== Small molecules in culture medium of human HepaRG liver cells after 24 h of solvent control treatment (positive ion mode) ==

Differentiated HepaRG cells, a human hepatic line, were cultured in Williams E medium with fetal calf serum, penicillin, streptomycin, insulin and hydrocortisone. The cells were exposed to 0.1% DMSO for 24 hours as the solvent control in a tebufenpyrad study. The spent medium was then collected and profiled by reversed-phase liquid chromatography–mass spectrometry in positive ion mode.

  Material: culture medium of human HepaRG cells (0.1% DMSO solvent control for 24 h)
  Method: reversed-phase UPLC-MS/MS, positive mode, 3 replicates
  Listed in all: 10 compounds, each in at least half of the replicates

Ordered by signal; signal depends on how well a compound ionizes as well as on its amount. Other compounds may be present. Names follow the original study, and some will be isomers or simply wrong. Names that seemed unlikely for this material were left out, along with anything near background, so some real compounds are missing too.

1. Kynurenine
2. Arginine
3. Leucine
4. Valine
5. N1-Acetylspermidine
6. 1-Methylnicotinamide
7. Proline
8. Tyrosine
9. Nicotinamide
10. CAR 4:0

Penicillin G and the pH indicator phenol red, both medium ingredients, dominate the signal. Among cell-related compounds, 1-methylnicotinamide comes from nicotinamide methylation, which is prominent in liver, N1-acetylspermidine from polyamine catabolism, and kynurenine from tryptophan breakdown.